LPI 20:4

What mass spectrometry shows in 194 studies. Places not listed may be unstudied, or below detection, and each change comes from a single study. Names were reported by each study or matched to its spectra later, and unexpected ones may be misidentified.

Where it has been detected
liver (Mus musculus) — 21 studies
blood plasma (Homo sapiens) — 20 studies
blood serum (Mus musculus) — 17 studies
blood serum (Homo sapiens) — 12 studies
blood serum (Rattus norvegicus) — 7 studies
heart (Mus musculus) — 6 studies
brain (Mus musculus) — 5 studies
blood plasma (Mus musculus) — 5 studies
feces (Mus musculus) — 4 studies
hippocampus (Mus musculus) — 3 studies
colon (Mus musculus) — 3 studies
liver (Rattus norvegicus) — 3 studies
blood plasma (Bos taurus) — 2 studies
HCT116 cells (Homo sapiens) — 2 studies
cerebral cortex (Mus musculus) — 2 studies
bone marrow-derived dendritic cells (Mus musculus) — 2 studies
colon contents (Mus musculus) — 2 studies
skeletal muscle (Mus musculus) — 2 studies
esophagus (Rattus norvegicus) — 2 studies
intestinal contents (Acrossocheilus fasciatus) — 1 study
skin (Ahaetulla prasina) — 1 study
liver (Aquarana catesbeiana) — 1 study
jejunum (Bos grunniens) — 1 study
jejunum (Bos grunniens with Escherichia coli) — 1 study
jejunum (Bos grunniens with Escherichia coli with Pediococcus pentosaceus) — 1 study
MDBK cells (Bos taurus) — 1 study
ovary (Canis lupus familiaris) — 1 study
blood plasma (Canis lupus familiaris) — 1 study
liver (Canis lupus familiaris) — 1 study
lung (Canis lupus familiaris) — 1 study
lung (Canis lupus familiaris with Toxocara canis) — 1 study
ovary (Capra hircus) — 1 study
uterus (Capra hircus) — 1 study
intestinal contents (Cyprinus carpio) — 1 study
intestine (Danio rerio) — 1 study
liver (Eleutheronema tetradactylum) — 1 study
hepatopancreas (Eriocheir sinensis) — 1 study
cecal contents (Gallus gallus) — 1 study
cecum (Gallus gallus) — 1 study
subcutaneous adipose tissue (Gallus gallus domesticus) — 1 study
blood (Homo sapiens) — 1 study
MDA-MB-231 cells (Homo sapiens) — 1 study
feces (Homo sapiens) — 1 study
Huh7 cells (Homo sapiens) — 1 study
skeletal muscle (Homo sapiens) — 1 study
heart left ventricle (Homo sapiens) — 1 study
colorectal tumor (Homo sapiens) — 1 study
HK-2 cells (Homo sapiens) — 1 study
DLD-1 cells (Homo sapiens) — 1 study
HEK293 cells (Homo sapiens) — 1 study
diabetic foot ulcer (Homo sapiens with Staphylococcus aureus) — 1 study
colon (Homo sapiens) — 1 study
HEC-1-B cells (Homo sapiens) — 1 study
left atrial appendage (Homo sapiens) — 1 study
breast milk (Homo sapiens) — 1 study
N/TERT-1 cells (Homo sapiens) — 1 study
786-O xenograft tumor (Homo sapiens with Mus musculus) — 1 study
sputum (Homo sapiens) — 1 study
Ramos cells (Homo sapiens) — 1 study
saliva (Homo sapiens) — 1 study
blood plasma (Homo sapiens with Trypanosoma brucei) — 1 study
nasal mucus (Homo sapiens) — 1 study
follicular fluid (Homo sapiens) — 1 study
cerebral cortex (Homo sapiens) — 1 study
PANC-1 cells (Homo sapiens) — 1 study
SW1990 cells (Homo sapiens) — 1 study
breast cancer cell lines (Homo sapiens) — 1 study
colon (Macaca fascicularis) — 1 study
glioblastoma (Mus musculus) — 1 study
striatum (Mus musculus) — 1 study
cancer-associated adipocytes (Mus musculus) — 1 study
testis (Mus musculus) — 1 study
tumor-associated macrophages (Mus musculus) — 1 study
oral squamous cell carcinoma (Mus musculus) — 1 study
heart left ventricle (Mus musculus) — 1 study
bone marrow-derived osteoclasts (Mus musculus) — 1 study
RAW264.7 cells (Mus musculus) — 1 study
jejunum (Mus musculus) — 1 study
medial prefrontal cortex (Mus musculus) — 1 study
BV-2 cells (Mus musculus) — 1 study
frontal lobe (Mus musculus) — 1 study
skin wound (Mus musculus) — 1 study
feces (Mus musculus with Limosilactobacillus fermentum) — 1 study
spleen B cells (Mus musculus) — 1 study
skin (Mus musculus) — 1 study
inguinal white adipose tissue (Mus musculus) — 1 study
C2C12 cells (Mus musculus) — 1 study
colorectal tumor (Mus musculus) — 1 study
colon contents (Mus musculus with Toxoplasma gondii) — 1 study
inner ear (Mus musculus) — 1 study
lens (Mus musculus) — 1 study
lens fiber cells (Mus musculus) — 1 study
epididymal white adipose tissue (Mus musculus) — 1 study
visceral white adipose tissue (Mus musculus) — 1 study
embryonic stem cells (Mus musculus) — 1 study
brown adipose tissue (Mus musculus) — 1 study
kidney (Mus musculus) — 1 study
megakaryocytes (Mus musculus) — 1 study
bone marrow stromal cells (Mus musculus) — 1 study
abdominal aorta (Oryctolagus cuniculus) — 1 study
skeletal muscle satellite cells (Ovis aries) — 1 study
colon (Rattus norvegicus) — 1 study
myocardium (Rattus norvegicus) — 1 study
blood plasma (Sus scrofa) — 1 study
biceps femoris muscle (Sus scrofa) — 1 study
backfat (Sus scrofa) — 1 study
abdominal subcutaneous adipose tissue (Sus scrofa) — 1 study
perivascular adipose tissue (Sus scrofa) — 1 study
bone marrow adipose tissue (Sus scrofa) — 1 study
mesenteric adipose tissue (Sus scrofa) — 1 study
epicardial adipose tissue (Sus scrofa) — 1 study
omental adipose tissue (Sus scrofa) — 1 study
subcutaneous adipose tissue (Sus scrofa) — 1 study
intermuscular adipose tissue (Sus scrofa) — 1 study
mammary adipose tissue (Sus scrofa) — 1 study
pericardial adipose tissue (Sus scrofa) — 1 study
perirenal adipose tissue (Sus scrofa) — 1 study
retroperitoneal adipose tissue (Sus scrofa) — 1 study
spleen-associated adipose tissue (Sus scrofa) — 1 study
blood serum (Sus scrofa) — 1 study
sausage (Sus scrofa) — 1 study
heart (Sus scrofa) — 1 study
liver (Sus scrofa) — 1 study
ileum (Sus scrofa) — 1 study

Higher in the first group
serum of adult COVID-19 patients without major comorbidities | critical vs asymptomatic COVID-19 | 1.5× (n=5)
serum of adult COVID-19 patients without major comorbidities | fatal vs asymptomatic COVID-19 | 1.8× (n=16)
colorectal tumours of AOM/DSS-treated female C57BL/6J mice | Faecalibacterium prausnitzii plus Peptostreptococcus stomatis vs no bacterial intervention | 1.7× (n=3)
liver of young male C57BL/6J mice | modified 30% cellulose fiber diet vs regular diet | 1.5× (n=5)
resected lung tissue from patients with early-stage lung adenocarcinoma | early-stage lung adenocarcinoma tumour vs paired normal adjacent tissue | 2.1× (n=65)
saliva of male wildland firefighters | after 45-min intense exercise vs before | 3.6× (n=11)
preservative-free low-temperature pork sausage in natural porcine casing | storage at 20 °C for 12 days vs day 0 | 1.9× (n=6)
biofilm-infected diabetic skin wound tissue of C57BL/6J mice | Rhein hydrogel vs vehicle | 2× (n=3)

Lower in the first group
blood plasma of male C57BL/6J mice | dietary ε-polylysine 600 mg/kg vs no ε-polylysine | 2.2× (n=10)
serum of male C57BL/6 mice | intratracheal LPS (8 h) vs saline | 1.5× (n=5)
serum of Sprague-Dawley rats | high-fat diet vs normal chow diet | 1.6× (n=6)
left ventricular myocardium of male C57BL/6J mice | myocardial ischemia-reperfusion (infarct border zone) vs sham | 1.5× (n=8)
kidneys of male C57BL/6J mice | ischemia-reperfusion injury (45 days) vs uninjured, aged mice | 1.6× (n=3)